## dTTP

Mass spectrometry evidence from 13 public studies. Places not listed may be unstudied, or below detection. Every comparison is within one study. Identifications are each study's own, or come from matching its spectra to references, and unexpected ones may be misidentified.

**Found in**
- cultured cells (Escherichia coli): 2 studies
- embryo (Anopheles gambiae): 1 study
- HCCLM3 cells (Homo sapiens): 1 study
- U2OS cells (Homo sapiens): 1 study
- HEK293T cells (Homo sapiens): 1 study
- MIA PaCa-2 cells (Homo sapiens): 1 study
- SCC13 cells (Homo sapiens): 1 study
- small cell lung cancer cells (Homo sapiens): 1 study
- OVCAR-8 cells (Homo sapiens): 1 study
- 786-O cells (Homo sapiens): 1 study
- HepG2 cells (Homo sapiens): 1 study
- NRK-49F cells (Rattus norvegicus): 1 study
- cultured cells (Salmonella enterica): 1 study